Title: 3,4-Dihydroxyphenylacetic acid sulfate

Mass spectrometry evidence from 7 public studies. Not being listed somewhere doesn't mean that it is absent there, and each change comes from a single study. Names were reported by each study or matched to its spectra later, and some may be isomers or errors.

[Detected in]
- urine (Homo sapiens)  3 studies
- blood serum (Mus musculus)  3 studies
- blood plasma (Mus musculus)  1 study

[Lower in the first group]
- urine (spot and 24-h) of adults in an inpatient feeding trial | ultra-processed diet vs unprocessed diet (2 weeks each, crossover) | 2.9-fold (n=20)